Rabbit plasma metabolites 24 minutes after intravenous Nitroproston versus saline

Nitroproston is an investigational anti-asthma drug made of prostaglandin E2 joined to nitric oxide-donating nitrate groups. Rabbits were injected into the ear vein with 0.25 mg/kg of the drug or with saline, and plasma drawn 24 minutes later was analysed by targeted LC-MS/MS for steroids, purines and amino acids.

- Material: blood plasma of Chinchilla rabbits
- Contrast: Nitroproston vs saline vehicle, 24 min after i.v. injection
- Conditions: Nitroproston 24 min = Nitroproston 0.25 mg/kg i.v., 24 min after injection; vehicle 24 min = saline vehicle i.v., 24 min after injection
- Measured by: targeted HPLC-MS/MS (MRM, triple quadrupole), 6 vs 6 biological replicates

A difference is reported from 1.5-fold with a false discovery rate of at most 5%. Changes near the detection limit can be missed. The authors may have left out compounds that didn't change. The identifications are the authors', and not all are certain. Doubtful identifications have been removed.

Of 13 compounds tested, 8 were higher and 4 lower in “Nitroproston 24 min” than in “vehicle 24 min”.

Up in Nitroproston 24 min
- Deoxycorticosterone: 19x, q=5e-05
- Corticosterone: 13x, q=0.0002
- 21-Deoxycortisol: 7.8x, q=5e-05
- Cortisol: 6.8x, q=3e-05
- Cortisone: 3x, q=1e-05
- Aspartic acid: 3x, q=5e-05
- Serine: 2.9x, q=6e-06
- Uric acid: 2.9x, q=0.0003

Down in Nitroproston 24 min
- Guanosine: 6.8x, q=0.0006
- Inosine: 3.2x, q=0.0006
- Guanine: 2.9x, q=0.0008
- Adenine: 1.7x, q=0.001

Deoxycorticosterone, corticosterone, 21-deoxycortisol and cortisol dominate the increases, consistent with a sustained adrenocortical response. Purine nucleosides are still lower after the drug, although the drop in adenine is smaller than at earlier times.